**3-Hydroxyoctanoic acid**

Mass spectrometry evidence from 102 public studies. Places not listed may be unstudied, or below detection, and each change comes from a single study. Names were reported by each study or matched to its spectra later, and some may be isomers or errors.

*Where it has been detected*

blood plasma (Homo sapiens) [17 studies]
blood serum (Mus musculus) [14 studies]
blood serum (Homo sapiens) [9 studies]
blood serum (Rattus norvegicus) [6 studies]
feces (Mus musculus) [5 studies]
feces (Homo sapiens) [4 studies]
liver (Mus musculus) [4 studies]
breast milk (Homo sapiens) [3 studies]
blood plasma (Mus musculus) [3 studies]
milk (Bos taurus) [2 studies]
heart (Mus musculus) [2 studies]
blood plasma (Sus scrofa) [2 studies]
cultured cells (Bacteria) [1 study]
liver (Bos grunniens) [1 study]
milk (Bos grunniens) [1 study]
milk (Bubalus bubalis) [1 study]
milk (Camelus bactrianus) [1 study]
milk (Capra hircus) [1 study]
intestine (Ctenopharyngodon idella) [1 study]
head (Drosophila melanogaster) [1 study]
whole body (Drosophila melanogaster) [1 study]
milk (Equus asinus) [1 study]
milk (Equus caballus) [1 study]
feces (Felis catus) [1 study]
cecal contents (Gallus gallus) [1 study]
colostrum (Homo sapiens) [1 study]
dried blood spot (Homo sapiens) [1 study]
urine (Homo sapiens) [1 study]
saliva (Homo sapiens) [1 study]
vitreous humor (Homo sapiens) [1 study]
bronchial epithelial lining fluid (Homo sapiens) [1 study]
nasal lavage fluid (Homo sapiens) [1 study]
Ramos cells (Homo sapiens) [1 study]
patient-derived xenograft tumor (Homo sapiens with Mus musculus) [1 study]
breast tumor (Homo sapiens) [1 study]
MDA-MB-231 cells (Homo sapiens) [1 study]
milk (Homo sapiens) [1 study]
glioblastoma xenograft (Homo sapiens with Mus musculus) [1 study]
pancreas (Homo sapiens) [1 study]
Panc 10.05 cells (Homo sapiens) [1 study]
feces (Manis javanica with Manis pentadactyla) [1 study]
enthesis interstitial fluid (Mus musculus) [1 study]
feces (Mus musculus with Limosilactobacillus fermentum) [1 study]
colon (Mus musculus) [1 study]
gastrocnemius muscle (Mus musculus) [1 study]
lung (Mus musculus) [1 study]
gut contents (Mus musculus) [1 study]
epididymal white adipose tissue (Mus musculus) [1 study]
skeletal muscle (Mus musculus) [1 study]
visceral white adipose tissue (Mus musculus) [1 study]
placenta (Mus musculus) [1 study]
fetal serum (Mus musculus) [1 study]
cecal contents (Mus musculus) [1 study]
cerebral cortex (Mus musculus) [1 study]
embryonic fibroblasts (Mus musculus) [1 study]
striatum (Mus musculus) [1 study]
blood serum (Mus musculus with Babesia microti) [1 study]
quadriceps muscle (Mus musculus) [1 study]
brain (Mus musculus) [1 study]
grain (Oryza sativa) [1 study]
colonic contents (Ovis aries) [1 study]
blood serum (Ovis aries) [1 study]
milk (Ovis aries) [1 study]
colon (Rattus norvegicus) [1 study]
cecal content (Rattus norvegicus) [1 study]
cultured cells (Streptococcus pneumoniae) [1 study]
blood serum (Sus scrofa) [1 study]
heart (Sus scrofa) [1 study]
milk (Sus scrofa) [1 study]
forest soil (microbial community) [1 study]
rhizosphere soil (microbial community with Saposhnikovia divaricata) [1 study]
rhizosphere soil (microbial community with Solanum lycopersicum) [1 study]
rhizosphere soil (microbial community with Solanum lycopersicum with Ralstonia solanacearum) [1 study]
supragingival dental plaque (microbial community with Homo sapiens) [1 study]

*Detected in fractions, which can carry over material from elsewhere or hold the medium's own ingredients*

cultured cells, extracellular vesicles (Alicyclobacillus acidoterrestris) [1 study]

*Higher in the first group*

high-fat diet vs standard diet, wild type, in blood serum of adult male C57BL/6J mice: 5× (n=4)
high-fat diet vs standard diet, NQO1 transgenic, in blood serum of adult male C57BL/6J mice: 3.4× (n=5)
zinc stress vs untreated, in Streptococcus pneumoniae D39 cells grown in chemically defined medium: 1.6× (n=6)
high-fat diet vs standard diet, wild type, in epididymal white adipose tissue of adult male C57BL/6J mice: 3.6× (n=5)
black rice varieties vs brown rice varieties, in mature unmilled grains of Asian rice (Oryza sativa) varieties: 2.8× (n=4)
black rice varieties vs red rice varieties, in mature unmilled grains of Asian rice (Oryza sativa) varieties: 3.3× (n=24)
high-fat diet vs standard diet, NQO1 transgenic, in liver of adult male C57BL/6J mice: 1.6× (n=5)
high-fat diet vs standard diet, wild type, in skeletal muscle of adult male C57BL/6J mice: 2.7× (n=5)
high-fat diet vs standard diet, NQO1 transgenic, in skeletal muscle of adult male C57BL/6J mice: 2.8× (n=5)
high-fat diet vs standard diet, wild type, in visceral white adipose tissue of adult male C57BL/6J mice: 2.9× (n=5)
high-fat diet vs standard diet, NQO1 transgenic, in visceral white adipose tissue of adult male C57BL/6J mice: 3.8× (n=5)

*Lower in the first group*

Charles River (hyperparasitemia-susceptible) vs Jackson (resistant) vendor mice, in blood serum of 7-week-old female C57BL/6 mice: 2× (n=6)
Babesia microti infection, 9 days vs non-infected, in serum of female BALB/c mice: 1.9× (n=8)
DSS-induced colitis vs healthy control, in colon tissue of male C57BL/6 mice: 2.1× (n=6)
spxB mutant vs wild type, in Streptococcus pneumoniae D39 cells grown in chemically defined medium: 1.6× (n=6)
refed with glucose (1 h) vs fasted, after 7 days of high sugar diet, in bodies (thorax and abdomen) of adult male Drosophila melanogaster (w1118CS): 2.1× (n=5)